Diaminopimelic acid

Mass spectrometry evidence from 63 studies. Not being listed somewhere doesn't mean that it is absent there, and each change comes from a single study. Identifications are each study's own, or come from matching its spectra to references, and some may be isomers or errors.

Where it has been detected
* feces (Homo sapiens): 14 studies
* feces (Mus musculus): 12 studies
* cultured cells (Escherichia coli): 3 studies
* colon contents (Mus musculus): 3 studies
* cecal contents (Mus musculus): 3 studies
* blood plasma (Mus musculus): 2 studies
* cultured cells (Bacillus siamensis): 1 study
* cotyledon (Brassica napus with Leptosphaeria maculans): 1 study
* rectal contents (Capra hircus): 1 study
* feces (Capra hircus): 1 study
* feces (Felis catus): 1 study
* feces (Gallus gallus): 1 study
* colon (Macaca fascicularis): 1 study
* cultured cells (Microcystis aeruginosa): 1 study
* intestinal contents (Mus musculus): 1 study
* blood serum (Mus musculus): 1 study
* gut contents (Mus musculus): 1 study
* rumen contents (Ovis aries): 1 study
* cultured cells (Prochlorococcus marinus): 1 study
* cultured cells (Pseudomonas umsongensis): 1 study
* cecal content (Rattus norvegicus): 1 study
* feces (Rattus norvegicus): 1 study
* cultured cells (Salmonella enterica): 1 study
* cultured cells (Streptomyces ambofaciens): 1 study
* cultured cells (Streptomyces clavuligerus): 1 study
* cultured cells (Synechococcus sp.): 1 study
* cultured cells (microbial community): 1 study
* supragingival dental plaque (microbial community with Homo sapiens): 1 study

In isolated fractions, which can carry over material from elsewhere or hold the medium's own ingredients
* cultured cells, extracellular vesicles (Bacillus subtilis): 1 study
* root apoplastic fluid, culture medium (Brassica rapa with Pseudomonas sp.): 1 study
* cell lysate, cell extract (Escherichia coli): 1 study
* cultured cells, culture medium (Escherichia coli): 1 study
* cultured cells, culture medium (Myxococcus xanthus): 1 study
* synthetic bacterial community culture, culture medium (microbial community): 1 study

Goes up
* NCM3722 vs BW25113, both on glucose — Escherichia coli K-12 cells grown in shake flasks — 1.6× (n=3)

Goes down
* pvdA deletion vs wild type, both grown with 2.0 mg/L cadmium — cells of Pseudomonas umsongensis strain CR14 — 89× (n=6)
* stationary phase (1 d) vs exponential phase, on glucose — Escherichia coli K-12 cells grown in shake flasks — 17× (n=3)
* stationary phase (3 d) vs exponential phase, on glucose — Escherichia coli K-12 cells grown in shake flasks — 18× (n=3)
* antibiotic treatment vs untreated — feces of female C57BL/6J mice — 34× (n=8)